**Nicotianoside IV**

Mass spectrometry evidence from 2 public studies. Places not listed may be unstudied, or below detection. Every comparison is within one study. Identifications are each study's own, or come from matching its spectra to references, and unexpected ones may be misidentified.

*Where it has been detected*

• shoot (Nicotiana attenuata); 1 study
• leaf (Nicotiana attenuata); 1 study
• shoot (Nicotiana tabacum); 1 study

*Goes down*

• leaves of 42-day-old elongated Nicotiana attenuata plants; GGPPS silencing vs wild type: 9.9-fold (n=5)
• leaves of 42-day-old elongated Nicotiana attenuata plants; UGT91T1 silencing vs wild type: 120-fold (n=5)